## Gln-Trp

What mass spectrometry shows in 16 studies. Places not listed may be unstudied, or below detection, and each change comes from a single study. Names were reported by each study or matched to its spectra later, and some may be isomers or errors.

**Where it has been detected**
- colon contents (Mus musculus) [2 studies]
- feces (Mus musculus) [2 studies]
- intestinal contents (Acrossocheilus fasciatus) [1 study]
- cultured cells (Alexandrium pacificum) [1 study]
- jejunum (Bos grunniens) [1 study]
- jejunum (Bos grunniens with Escherichia coli) [1 study]
- jejunum (Bos grunniens with Escherichia coli with Pediococcus pentosaceus) [1 study]
- seed (Chenopodium album) [1 study]
- seed (Chenopodium formosanum) [1 study]
- seed (Chenopodium quinoa) [1 study]
- cultured cells (Chromochloris zofingiensis) [1 study]
- hindgut (Cyprinus carpio) [1 study]
- hindgut (Cyprinus carpio with Aeromonas hydrophila) [1 study]
- jejunal contents (Gallus gallus) [1 study]
- feces (Homo sapiens) [1 study]
- cecal contents (Mus musculus) [1 study]
- gut contents (Mus musculus) [1 study]
- cultured cells (Streptomyces virginiae) [1 study]

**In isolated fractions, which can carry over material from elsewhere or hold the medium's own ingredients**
- cell suspension culture, soluble fraction (Arabidopsis thaliana) [1 study]